Plasma metabolites in C57BL/6J mice fed a MASLD-inducing LIDPAD diet versus a control diet

C57BL/6J mice were fed either the LIDPAD diet, which is formulated to induce metabolic dysfunction-associated steatotic liver disease (MASLD, formerly called NAFLD), or a matched control diet for 12 weeks. Both groups received sham injections during the last 4 weeks, serving as vehicle controls for a semaglutide treatment arm. Plasma was profiled by untargeted HILIC LC-MS in negative ion mode.

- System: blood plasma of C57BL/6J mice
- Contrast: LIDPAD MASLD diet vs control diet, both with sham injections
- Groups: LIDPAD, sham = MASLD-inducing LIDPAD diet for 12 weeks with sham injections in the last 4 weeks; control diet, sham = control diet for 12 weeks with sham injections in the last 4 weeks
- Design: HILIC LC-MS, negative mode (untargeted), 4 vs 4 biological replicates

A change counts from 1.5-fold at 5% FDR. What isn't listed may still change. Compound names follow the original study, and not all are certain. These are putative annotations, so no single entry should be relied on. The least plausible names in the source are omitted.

Of 38 compounds compared, 1 was higher and none lower in “LIDPAD, sham” than in “control diet, sham”.

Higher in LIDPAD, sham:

| Compound | Factor | Same direction in |
| --- | --- | --- |
| LPE 18:1 | 2.8x | 4/4 |

The one compound that passed the test is LPE 18:1 (1-oleoyl-lysophosphatidylethanolamine), a lysophospholipid carried in plasma mainly bound to albumin and partly in lipoproteins, whose level can reflect dietary fat intake and hepatic lipid handling. Annotations come from an untargeted library search, so an isomeric lysophospholipid cannot be ruled out.